Homocarnosine

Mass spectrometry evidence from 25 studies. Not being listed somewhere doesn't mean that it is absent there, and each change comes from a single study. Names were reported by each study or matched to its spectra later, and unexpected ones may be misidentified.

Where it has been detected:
brain (Mus musculus); 8 studies
urine (Homo sapiens); 4 studies
hippocampus (Mus musculus); 3 studies
cerebral cortex (Mus musculus); 2 studies
HEK293 cells (Homo sapiens); 1 study
glioblastoma xenograft (Homo sapiens with Mus musculus); 1 study
blood plasma (Mus musculus); 1 study
frontal lobe (Mus musculus); 1 study
liver (Mus musculus); 1 study
blood serum (Mus musculus); 1 study
striatum (Mus musculus); 1 study
brain (Rattus norvegicus); 1 study
hippocampus (Rattus norvegicus); 1 study

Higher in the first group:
12 months vs 6 months, vaginally delivered non-allergic infants, in feces of human infants at risk of allergy: 3.5× (n=39)

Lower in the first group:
Coxsackievirus A6 infection (3 dpi) vs uninfected, in brain of ICR mice: 2.9× (n=6)